## 2-Hydroxynervonic acid

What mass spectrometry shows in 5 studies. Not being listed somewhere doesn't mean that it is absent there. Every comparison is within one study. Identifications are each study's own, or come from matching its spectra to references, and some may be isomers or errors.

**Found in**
  blood plasma (Homo sapiens) | 3 studies
  feces (Homo sapiens) | 1 study
  cecal content (Rattus norvegicus) | 1 study

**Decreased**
  second vs first sampling time point (about 3 weeks later) — flash-frozen stool of human infants admitted to neonatal intensive care — 21× (n=16)